# PG 18:1_18:3

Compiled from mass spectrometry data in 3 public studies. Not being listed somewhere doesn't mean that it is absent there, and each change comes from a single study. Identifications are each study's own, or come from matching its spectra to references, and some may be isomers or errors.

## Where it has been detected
seed (Camellia weiningensis); 1 study
cultured cells (Candida albicans); 1 study
blubber (Tursiops truncatus); 1 study